**Glucoraphanin**

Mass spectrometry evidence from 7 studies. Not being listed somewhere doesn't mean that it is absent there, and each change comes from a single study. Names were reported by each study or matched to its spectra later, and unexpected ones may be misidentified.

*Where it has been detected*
• leaf (Arabidopsis thaliana); 3 studies
• root (Arabidopsis thaliana); 1 study
• leaf (Arabidopsis thaliana with Botrytis cinerea); 1 study
• leaf (Arabidopsis thaliana with Pseudomonas syringae); 1 study
• seedling (Arabidopsis thaliana); 1 study
• flower (Arabidopsis thaliana); 1 study
• leaf (Brassica oleracea with Xanthomonas campestris); 1 study

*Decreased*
• whole 11-day-old Arabidopsis thaliana seedlings grown on agar plates; ahp2,3,5 triple mutant vs wild type, both 200 mM NaCl for 24 h: 1.5-fold (n=3)
• whole 11-day-old Arabidopsis thaliana seedlings grown on agar plates; arr1,10,12 triple mutant vs wild type, both 200 mM NaCl for 24 h: 1.5-fold (n=3)